Dihydrodaidzein

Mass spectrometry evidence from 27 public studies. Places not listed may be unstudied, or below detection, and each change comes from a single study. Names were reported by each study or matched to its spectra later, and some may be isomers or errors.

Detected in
- feces (Mus musculus)  8 studies
- feces (Homo sapiens)  7 studies
- cecal contents (Mus musculus)  3 studies
- colon contents (Mus musculus)  3 studies
- feces (Bos taurus)  1 study
- cecal contents (Gallus gallus)  1 study
- intestinal contents (Mus musculus)  1 study
- cecal contents (Mus musculus with Clostridioides difficile)  1 study
- blood serum (Mus musculus)  1 study
- colonic contents (Mus musculus)  1 study

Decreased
- high-fat diet vs normal chow, both under normal light/dark cycle, in cecal contents of male C57BL/6J mice: 34-fold (n=6)
- infants vs their mothers, 3 months postpartum, in stool of human infants vs stool of postpartum mothers: 12-fold (n=41)